**Dihydroartemisinin after 120 minutes in Plasmodium falciparum trophozoites: positive-mode metabolomics**

Magnet-purified P. falciparum 3D7 trophozoites in human red blood cells were exposed to dihydroartemisinin (DHA) at ten times its IC50, or to DMSO, for two hours. DHA, the active form of artemisinin drugs, is activated by haem iron from the parasite's digestion of host hemoglobin and then reacts with many proteins. Hemoglobin digestion also yields short peptides.

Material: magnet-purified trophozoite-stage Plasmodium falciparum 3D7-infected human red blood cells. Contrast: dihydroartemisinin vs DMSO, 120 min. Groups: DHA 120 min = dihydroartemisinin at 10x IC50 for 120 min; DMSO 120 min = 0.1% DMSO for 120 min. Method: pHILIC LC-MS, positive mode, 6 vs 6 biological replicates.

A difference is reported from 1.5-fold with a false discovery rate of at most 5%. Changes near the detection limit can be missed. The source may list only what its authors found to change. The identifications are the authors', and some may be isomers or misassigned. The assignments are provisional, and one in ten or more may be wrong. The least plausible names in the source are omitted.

Of 4 compounds tested, none was higher and 1 lower in “DHA 120 min” than in “DMSO 120 min”.

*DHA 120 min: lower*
- Glu-Pro  9.8-fold

The dipeptide annotated Glu-Pro falls sharply after two hours of DHA. Its identity is putative, since isomeric dipeptides share the same mass. The replicates are triplicate cultures from two independent biological experiments, not six independent ones.